## TG 53:3

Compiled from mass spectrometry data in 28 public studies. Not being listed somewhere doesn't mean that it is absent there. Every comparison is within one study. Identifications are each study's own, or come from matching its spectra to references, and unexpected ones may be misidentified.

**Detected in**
* blood plasma (Homo sapiens)	7 studies
* blood serum (Homo sapiens)	3 studies
* whole body (Anopheles coluzzii with Plasmodium falciparum)	1 study
* young adult (Caenorhabditis elegans)	1 study
* adult (Caenorhabditis elegans)	1 study
* peripheral blood mononuclear cells (Homo sapiens)	1 study
* blood (Homo sapiens)	1 study
* Huh7 cells (Homo sapiens)	1 study
* skeletal muscle (Homo sapiens)	1 study
* heart left ventricle (Homo sapiens)	1 study
* breast cancer cell lines (Homo sapiens)	1 study
* urine (Homo sapiens)	1 study
* breast milk (Homo sapiens)	1 study
* SH-SY5Y cells (Homo sapiens)	1 study
* esophageal squamous cell carcinoma cells (Homo sapiens)	1 study
* OVCAR-8 cells (Homo sapiens)	1 study
* monocyte-derived macrophages (Homo sapiens with Mycobacterium tuberculosis)	1 study
* gastrocnemius muscle (Mus musculus)	1 study
* liver (Mus musculus)	1 study
* ovary (Mytilus edulis)	1 study
* testis (Mytilus edulis)	1 study
* berry (Vitis vinifera)	1 study

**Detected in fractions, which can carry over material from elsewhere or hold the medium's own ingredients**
* blood plasma, very-low-density lipoproteins (Homo sapiens)	1 study

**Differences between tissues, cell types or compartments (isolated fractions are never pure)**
* ovary vs testis, in Mytilus edulis: 3.5× higher (n=43)